# TG 58:6

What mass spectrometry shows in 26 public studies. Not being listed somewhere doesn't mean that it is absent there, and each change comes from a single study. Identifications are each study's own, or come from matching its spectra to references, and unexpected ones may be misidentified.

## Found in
  blood plasma (Homo sapiens)  5 studies
  blood serum (Homo sapiens)  2 studies
  whole body (Anopheles coluzzii with Plasmodium falciparum)  1 study
  seed (Chenopodium album)  1 study
  seed (Chenopodium formosanum)  1 study
  seed (Chenopodium quinoa)  1 study
  blood plasma (Gadus morhua)  1 study
  peripheral blood mononuclear cells (Homo sapiens)  1 study
  blood (Homo sapiens)  1 study
  neuroblastoma PDX-derived organoid cells (Homo sapiens)  1 study
  breast milk (Homo sapiens)  1 study
  SH-SY5Y cells (Homo sapiens)  1 study
  esophageal squamous cell carcinoma cells (Homo sapiens)  1 study
  OVCAR-8 cells (Homo sapiens)  1 study
  monocyte-derived macrophages (Homo sapiens with Mycobacterium tuberculosis)  1 study
  gastrocnemius muscle (Mus musculus)  1 study
  C2C12 cells (Mus musculus)  1 study
  brown adipose tissue (Mus musculus)  1 study
  heart (Mus musculus)  1 study
  ovary (Mytilus edulis)  1 study
  testis (Mytilus edulis)  1 study
  leaf (Solanum lycopersicum)  1 study
  fruit pericarp (Solanum lycopersicum)  1 study
  ocean water column (microbial community)  1 study

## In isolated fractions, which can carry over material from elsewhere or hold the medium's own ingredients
  liver, microsomes (Gadus morhua)  1 study

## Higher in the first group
  megakaryocytes from bone marrow of C57BL/6J mice | day 7 thrombopoietin culture vs freshly isolated day 0 | 11× (n=3)

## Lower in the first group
  SV40 large T-immortalized mouse embryonic fibroblasts | A769662 (8 h) vs DMSO | 3.7× (n=3)
  SV40 large T-immortalized mouse embryonic fibroblasts | A769662 plus erastin vs erastin alone (8 h) | 2.6× (n=3)
  human OVCAR-8 ovarian carcinoma cells | MMD re-expression vs empty vector, both in MMD knockout | 2.1× (n=3)

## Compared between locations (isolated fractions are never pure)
  Mytilus edulis | ovary vs testis | 3.7× higher (n=43)